**Annotated secondary metabolites in stem peel of kava (Piper methysticum)**

The outer peel of the basal stem was sampled from dried, mature kava plants (cultivar Loa Leka, Fiji). Stems are not part of traditional kava preparations but can enter commercial products. Powdered peel was extracted in ethanol and analysed by reverse-phase LC-MS in negative ion mode, with accurate-mass annotation.

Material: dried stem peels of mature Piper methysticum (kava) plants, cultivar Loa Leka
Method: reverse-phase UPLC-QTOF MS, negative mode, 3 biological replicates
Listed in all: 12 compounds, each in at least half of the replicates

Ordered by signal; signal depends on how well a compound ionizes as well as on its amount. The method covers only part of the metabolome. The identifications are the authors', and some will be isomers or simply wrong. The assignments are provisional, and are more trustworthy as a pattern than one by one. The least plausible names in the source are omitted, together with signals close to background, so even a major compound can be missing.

Flavokawain B; Flavokawain A; 11-Hydroxy-12-methoxydihydrokawain; 3,4-Methylenedioxycinnamic acid; Bornyl caffeate; Bornyl ferulate; Dihydromethysticin; Methysticin; Phenylacetic acid; Dihydrokavain; Cinnamic acid; Bornyl p-coumarate.

Flavokawains B and A dominate the signal. The bornyl hydroxycinnamate esters rank well below them. Flavokawain B has been discussed as a possible contributor to kava hepatotoxicity.